## Metabolite changes in blackcurrant berries (cv. Narve Viking) ripened at 24 °C versus 18 °C under natural long days, negative ion mode

Potted blackcurrant plants were held in a phytotron at a constant 24 °C or 18 °C under natural long days (about 18 h) for the last three weeks of berry ripening. Ripe berries were profiled by untargeted liquid chromatography–mass spectrometry in negative ion mode, and most compounds are putatively annotated from accurate mass.

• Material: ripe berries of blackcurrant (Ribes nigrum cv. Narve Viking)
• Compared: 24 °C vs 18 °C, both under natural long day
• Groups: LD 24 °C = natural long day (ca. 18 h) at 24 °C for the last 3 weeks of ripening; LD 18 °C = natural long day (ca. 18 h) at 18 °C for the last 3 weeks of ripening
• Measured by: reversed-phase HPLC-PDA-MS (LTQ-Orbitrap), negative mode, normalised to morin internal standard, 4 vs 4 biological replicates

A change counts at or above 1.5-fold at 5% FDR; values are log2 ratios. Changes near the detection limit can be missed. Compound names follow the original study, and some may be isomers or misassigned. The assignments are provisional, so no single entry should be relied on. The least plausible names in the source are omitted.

Of 43 compounds tested, 2 were higher and 3 lower in “LD 24 °C” than in “LD 18 °C”.

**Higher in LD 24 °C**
• Feruloyl glucoside	+1.1, 4/4 agree
• Hydroxybenzoic acid glucoside	+1.1, 4/4 agree

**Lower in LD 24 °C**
• Myricetin galactoside	-2.6, 4/4 agree
• Abscisic acid	-0.9, 4/4 agree
• Myricetin 3-rutinoside	-0.9, 4/4 agree

The strongest change is a drop in myricetin galactoside at the warmer temperature, accompanied by lower myricetin 3-rutinoside and abscisic acid. Feruloyl glucoside and a hydroxybenzoic acid glucoside rise. The same shifts appear at 24 °C under short days, with or without night interruption, so they track temperature rather than day length.